**GlcCer 18:1;O3/26:1;O**

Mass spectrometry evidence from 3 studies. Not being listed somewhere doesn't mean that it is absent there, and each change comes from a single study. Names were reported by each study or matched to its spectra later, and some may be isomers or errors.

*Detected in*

  root (Arabidopsis thaliana)  2 studies
  shoot (Arabidopsis thaliana)  1 study
  seedling (Arabidopsis thaliana)  1 study